**Metabolites in stem phloem of Populus deltoides 'Shalinyang' poplar (negative-mode LC-MS)**

Stem phloem was collected from untreated trees of 'Shalinyang', a Populus deltoides cultivar bred for shelterbelts in arid northwest China that resists the Asian longhorned beetle. These trees were the controls in a beetle-feeding study. Methanolic extracts were analysed by untargeted reverse-phase LC-MS/MS in negative ionization mode.

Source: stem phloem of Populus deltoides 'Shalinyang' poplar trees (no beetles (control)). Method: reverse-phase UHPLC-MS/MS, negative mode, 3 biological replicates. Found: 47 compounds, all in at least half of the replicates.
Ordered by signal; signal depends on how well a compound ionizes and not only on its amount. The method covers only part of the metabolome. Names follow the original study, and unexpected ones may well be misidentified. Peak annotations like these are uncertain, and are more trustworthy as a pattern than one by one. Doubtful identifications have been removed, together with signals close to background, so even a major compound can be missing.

• Malic acid
• Salicin
• 9,12,13-TriHOME
• FA 18:2;O3
• Uridine
• beta-Glucogallin
• Gluconic acid
• Succinic acid
• 13-HOTrE
• Salicylic acid glucoside
• DGMG 18:3
• Citramalic acid
• Guanosine
• Trichocarpin
• Pheophorbide A
• Hyperoside
• LPG 16:0
• DGDG 18:3_18:3
• Arabinose
• Tryptophan
• Cryptochlorogenic acid
• FA 18:1;O2
• Azelaic acid
• 1-O-Feruloyl-beta-D-glucose
• p-Coumaroylquinic acid
• Rutin
• 12-OPDA
• LPE 16:0
• Dihydrokaempferol
• LPE 18:2
• 2-Isopropylmalic acid
• Caffeoylquinic acid
• 3-Dehydroshikimic acid
• p-Coumaric acid 4-O-glucoside
• Adenosine
• Abscisic acid
• Val-Ile
• Ile-Glu
• N-Acetylglutamic acid
• Inosine
• Sinapaldehyde
• Ile-Ile
• 4-p-Coumaroylquinic acid
• Traumatic acid
• Thr-Leu
• Val-Val
• Ser-Phe

Salicin and related salicinoids such as trichocarpin and salicylic acid glucoside are prominent, as are oxylipins including 9,12,13-TriHOME and 13-HOTrE. Galactolipids and pheophorbide A were detected, which suggests the bark sample includes some green, chlorophyll-containing tissue. The jasmonate precursor 12-OPDA was also detected.